PE 18:2_18:2

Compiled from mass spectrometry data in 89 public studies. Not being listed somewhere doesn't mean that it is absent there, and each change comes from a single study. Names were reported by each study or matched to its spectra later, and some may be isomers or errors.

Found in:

- liver (Mus musculus)  8 studies
- blood plasma (Homo sapiens)  5 studies
- feces (Mus musculus)  4 studies
- blood serum (Mus musculus)  4 studies
- heart (Mus musculus)  4 studies
- blood serum (Homo sapiens)  3 studies
- root (Arabidopsis thaliana)  2 studies
- shoot (Arabidopsis thaliana)  2 studies
- cultured cells (Candida albicans)  2 studies
- breast milk (Homo sapiens)  2 studies
- colon contents (Mus musculus)  2 studies
- colon (Mus musculus)  2 studies
- skeletal muscle (Mus musculus)  2 studies
- intestinal contents (Mus musculus)  2 studies
- leaf (Nicotiana tabacum)  2 studies
- mycelium (Aspergillus fumigatus)  1 study
- fruiting body (Auricularia heimuer)  1 study
- leaf (Camellia sinensis)  1 study
- seed (Coffea arabica)  1 study
- intestinal contents (Cyprinus carpio)  1 study
- mycelium (Cytospora chrysosperma)  1 study
- whole adult (Drosophila melanogaster)  1 study
- head (Drosophila melanogaster)  1 study
- whole body (Drosophila melanogaster)  1 study
- blood serum (Gallus gallus)  1 study
- mycelium (Glomerella cingulata)  1 study
- HEK293T cells (Homo sapiens)  1 study
- colorectal tumor (Homo sapiens)  1 study
- HEC-1-B cells (Homo sapiens)  1 study
- Hep3B cells (Homo sapiens)  1 study
- feces (Homo sapiens)  1 study
- saliva (Homo sapiens)  1 study
- urine (Homo sapiens)  1 study
- gingiva (Homo sapiens)  1 study
- larva (Lysiphlebia japonica)  1 study
- pupa (Lysiphlebia japonica)  1 study
- flower bud (Malus domestica)  1 study
- seed (Medicago truncatula)  1 study
- gastrocnemius muscle (Mus musculus)  1 study
- duodenal contents (Mus musculus)  1 study
- jejunal contents (Mus musculus)  1 study
- ileal contents (Mus musculus)  1 study
- feces (Mus musculus with Romboutsia ilealis)  1 study
- bone marrow-derived osteoclasts (Mus musculus)  1 study
- BV-2 cells (Mus musculus)  1 study
- skin wound (Mus musculus)  1 study
- inguinal white adipose tissue (Mus musculus)  1 study
- milk (Mus musculus)  1 study
- blood plasma (Mus musculus)  1 study
- intestinal contents (Mus musculus with Escherichia coli)  1 study
- stomach (Mus musculus)  1 study
- epididymal white adipose tissue (Mus musculus)  1 study
- visceral white adipose tissue (Mus musculus)  1 study
- kidney (Mus musculus)  1 study
- bone marrow-derived megakaryocytes (Mus musculus)  1 study
- macrophages (Mus musculus)  1 study
- rumen fluid (Ovis aries)  1 study
- mycelium (Penicillium italicum)  1 study
- leaf (Piper sarmentosum)  1 study
- flower (Piper sarmentosum)  1 study
- fruit (Piper sarmentosum)  1 study
- root (Piper sarmentosum)  1 study
- stem (Piper sarmentosum)  1 study
- phloem (Populus tremula)  1 study
- cambium (Populus tremula)  1 study
- expanding xylem (Populus tremula)  1 study
- mature xylem (Populus tremula)  1 study
- colon (Rattus norvegicus)  1 study
- cecal content (Rattus norvegicus)  1 study
- feces (Rattus norvegicus)  1 study
- blood serum (Rattus norvegicus)  1 study
- liver (Rattus norvegicus)  1 study
- backfat (Sus scrofa)  1 study
- liver (Sus scrofa)  1 study
- larva (Tenebrio molitor)  1 study
- larva (Thitarodes xiaojinensis)  1 study
- larva (Thitarodes xiaojinensis with Ophiocordyceps sinensis)  1 study
- berry (Vitis vinifera)  1 study
- fermented mung bean sour liquid (microbial community with Vigna radiata)  1 study

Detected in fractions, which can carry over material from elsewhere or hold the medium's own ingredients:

- cultured cells, culture medium (Rhizopus microsporus)  1 study

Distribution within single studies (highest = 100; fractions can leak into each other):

- Populus tremula: expanding xylem 100, cambium 41, phloem 34, mature xylem 18

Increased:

- high-fat diet vs normal chow diet, in serum of Sprague-Dawley rats: 1.6-fold (n=6)
- 6 h vs 1 h of fermentation, in mung bean sour liquid, a traditionally fermented food: 1.6-fold (n=6)
- 12 h fasting vs ad libitum feeding, in intestinal contents of male C57BL/6J mice: 4.5-fold (n=5)
- 24 h fasting vs ad libitum feeding, in intestinal contents of male C57BL/6J mice: 9-fold (n=5)
- postnatal day 3 vs embryonic day 18, in lenses of wild-type C57BL/6J mice: 4.2-fold (n=4)
- tunicamycin (100 ng/ml) vs DMSO, wild type, in roots of 14-day-old Arabidopsis thaliana seedlings grown in vitro: 1.9-fold (n=6)
- tunicamycin (100 ng/ml) vs DMSO, ire1a ire1b double mutant, in roots of 14-day-old Arabidopsis thaliana seedlings grown in vitro: 1.7-fold (n=6)
- tunicamycin (100 ng/ml) vs DMSO, IRE1A-complemented double mutant, in roots of 14-day-old Arabidopsis thaliana seedlings grown in vitro: 1.7-fold (n=6)
- tunicamycin (100 ng/ml) vs DMSO, ire1a ire1b double mutant, in shoots of 14-day-old Arabidopsis thaliana seedlings grown in vitro: 1.6-fold (n=6)

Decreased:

- acute GvHD onset vs no GvHD, both after allogeneic stem cell transplant, in EDTA blood plasma of adults: 2.3-fold (n=12)
- transplant recipients at acute GvHD onset vs healthy sibling donors, in EDTA blood plasma of adults: 2.6-fold (n=12)
- oxymatrine 160 mg/kg (8 weeks) vs untreated, both on high-fat diet, in serum of Sprague-Dawley rats: 1.8-fold (n=6)
- mild vs asymptomatic COVID-19, in serum of adult COVID-19 patients without major comorbidities: 1.8-fold (n=53)
- severe vs asymptomatic COVID-19, in serum of adult COVID-19 patients without major comorbidities: 1.6-fold (n=33)
- high-fat diet vs standard diet, wild type, in epididymal white adipose tissue of adult male C57BL/6J mice: 1.9-fold (n=5)
- ischemia-reperfusion injury (45 days) vs uninjured, aged mice, in kidneys of male C57BL/6J mice: 1.7-fold (n=3)
- aged (12 months) vs young (8 weeks), both after ischemia-reperfusion injury, in kidneys of male C57BL/6J mice: 1.5-fold (n=3)
- high-fat diet vs normal control chow, in kidneys of 8-month-old female C57BL/6J mice: 2.7-fold (n=3)
- high-fat diet vs standard diet, NQO1 transgenic, in liver of adult male C57BL/6J mice: 2.2-fold (n=5)
- high-fat diet vs standard diet, wild type, in visceral white adipose tissue of adult male C57BL/6J mice: 3.2-fold (n=5)
- high-fat diet vs standard diet, NQO1 transgenic, in visceral white adipose tissue of adult male C57BL/6J mice: 2.8-fold (n=5)

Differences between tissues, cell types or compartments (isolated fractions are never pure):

- expanding xylem vs cambium, in Populus tremula: 2.9-fold higher (n=5)